**Neutral lipids, ceramides and phosphatidylinositols detected by reverse-phase LC-MRM in human N/TERT-1 keratinocytes**

Human N/TERT-1 keratinocytes were treated for 2 hours with an ethanol vehicle or with the mitochondrial inhibitors oligomycin and antimycin A, then allowed to recover for 24 hours. This depolarises mitochondria and sets off their clearance by lysosomes. Lipids were extracted with methyl tert-butyl ether and profiled by targeted multiple reaction monitoring after reverse-phase chromatography. Triacylglycerols are named by one identified fatty acyl chain plus the combined composition of the other two.

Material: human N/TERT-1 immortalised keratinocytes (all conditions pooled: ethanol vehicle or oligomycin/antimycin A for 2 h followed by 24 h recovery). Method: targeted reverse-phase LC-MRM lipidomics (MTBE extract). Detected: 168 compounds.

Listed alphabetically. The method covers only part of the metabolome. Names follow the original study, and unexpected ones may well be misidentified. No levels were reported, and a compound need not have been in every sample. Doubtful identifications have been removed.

- CE 14:0
- CE 16:0
- CE 16:1
- CE 18:0
- CE 18:1
- CE 18:2
- CE 20:3
- CE 20:4
- CE 22:6
- Cer 18:0;O2/16:0
- Cer 18:0;O2/24:0
- Cer 18:1;O2/16:0
- Cer 18:1;O2/18:0
- Cer 18:1;O2/20:0
- Cer 18:1;O2/22:0
- Cer 18:1;O2/23:0
- Cer 18:1;O2/24:0
- Cer 18:1;O2/24:1
- DG 14:0_16:0
- DG 14:0_16:1
- DG 14:0_18:1
- DG 16:0_16:0
- DG 16:0_16:1
- DG 16:0_18:0
- DG 16:0_18:1
- DG 16:0_18:2
- DG 16:0_20:4
- DG 16:1_18:1
- DG 18:0_18:0
- DG 18:0_18:1
- DG 18:0_18:2
- DG 18:1_18:1
- DG 18:1_18:2
- DG 18:1_20:4
- Hex2Cer 18:1;O2/16:0
- Hex2Cer 18:1;O2/18:0
- Hex2Cer 18:1;O2/22:0
- Hex2Cer 18:1;O2/24:0
- Hex2Cer 18:1;O2/24:1
- HexCer 18:1;O2/16:0
- HexCer 18:1;O2/18:0
- HexCer 18:1;O2/20:0
- HexCer 18:1;O2/22:0
- HexCer 18:1;O2/24:0
- HexCer 18:1;O2/24:1
- MG 16:0
- MG 18:0
- MG 18:1
- PI 16:0_18:1
- PI 16:0_18:2
- PI 16:0_20:4
- PI 16:1_18:0
- PI 18:0_18:1
- PI 18:0_18:2
- PI 18:0_20:3
- PI 18:0_20:4
- PI 18:1_18:1
- TG 14:0_32:0
- TG 14:0_32:1
- TG 14:0_32:2
- TG 14:0_34:0
- TG 14:0_34:1
- TG 14:0_34:2
- TG 14:0_36:1
- TG 14:0_36:2
- TG 16:0_28:0
- TG 16:0_28:1
- TG 16:0_30:0
- TG 16:0_30:1
- TG 16:0_32:0
- TG 16:0_32:1
- TG 16:0_32:2
- TG 16:0_34:0
- TG 16:0_34:1
- TG 16:0_34:2
- TG 16:0_34:3
- TG 16:0_36:0
- TG 16:0_36:1
- TG 16:0_36:2
- TG 16:0_36:3
- TG 16:0_36:4
- TG 16:0_38:4
- TG 16:0_38:5
- TG 16:1_30:1
- TG 16:1_32:0
- TG 16:1_32:1
- TG 16:1_32:2
- TG 16:1_34:0
- TG 16:1_34:1
- TG 16:1_34:2
- TG 16:1_36:1
- TG 16:1_36:2
- TG 18:0_30:0
- TG 18:0_30:1
- TG 18:0_32:0
- TG 18:0_32:1
- TG 18:0_32:2
- TG 18:0_34:0
- TG 18:0_34:1
- TG 18:0_34:2
- TG 18:0_34:3
- TG 18:0_36:0
- TG 18:0_36:1
- TG 18:0_36:2
- TG 18:0_36:3
- TG 18:0_36:4
- TG 18:1_28:0
- TG 18:1_28:1
- TG 18:1_30:0
- TG 18:1_30:1
- TG 18:1_30:2
- TG 18:1_32:0
- TG 18:1_32:1
- TG 18:1_32:2
- TG 18:1_32:3
- TG 18:1_34:0
- TG 18:1_34:1
- TG 18:1_34:2
- TG 18:1_34:3
- TG 18:1_34:4
- TG 18:1_36:0
- TG 18:1_36:1
- TG 18:1_36:2
- TG 18:1_36:3
- TG 18:1_36:4
- TG 18:1_36:5
- TG 18:2_30:0
- TG 18:2_30:1
- TG 18:2_32:0
- TG 18:2_32:1
- TG 18:2_32:2
- TG 18:2_34:0
- TG 18:2_34:1
- TG 18:2_34:2
- TG 18:2_34:3
- TG 18:2_36:1
- TG 18:2_36:2
- TG 18:2_36:3
- TG 18:2_36:4
- TG 20:1_32:0
- TG 20:1_32:1
- TG 20:1_32:2
- TG 20:1_34:0
- TG 20:1_34:1
- TG 20:1_34:2
- TG 20:1_34:3
- TG 20:1_36:1
- TG 20:1_36:2
- TG 20:1_36:3
- TG 20:1_36:4
- TG 20:3_34:1
- TG 20:3_34:2
- TG 20:3_36:2
- TG 20:4_34:0
- TG 20:4_34:1
- TG 20:4_34:2
- TG 20:4_34:3
- TG 20:4_36:0
- TG 20:4_36:1
- TG 20:4_36:2
- TG 20:4_36:3
- TG 20:4_36:4
- TG 22:4_34:1
- TG 22:4_34:2
- TG 22:4_36:2
- TG 22:6_34:1
- TG 22:6_34:2
- TG 22:6_36:2

The list gives the species detected across both conditions, without amounts. Most entries are triacylglycerols. The rest are cholesteryl esters, diacyl- and monoacylglycerols, ceramides, mono- and dihexosylceramides, and phosphatidylinositols.